== Narcissin ==

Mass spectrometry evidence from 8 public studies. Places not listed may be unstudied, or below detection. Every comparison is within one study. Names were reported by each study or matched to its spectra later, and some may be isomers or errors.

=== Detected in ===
* fruit and vegetable juice (Malus domestica with Brassica oleracea with Rubus fruticosus with Citrus aurantiifolia with Zingiber officinale)	2 studies
* leaf (Aldama arenaria)	1 study
* leaf (Ginkgo biloba)	1 study
* berry (Ribes nigrum)	1 study
* grain (Triticum aestivum)	1 study

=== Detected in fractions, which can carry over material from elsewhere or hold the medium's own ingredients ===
* fruit, extracellular vesicles (Hippophae rhamnoides)	1 study

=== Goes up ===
* landrace Peking vs cultivar Enrei, in first trifoliate leaf of soybean plants at V3 stage: 340x (n=3)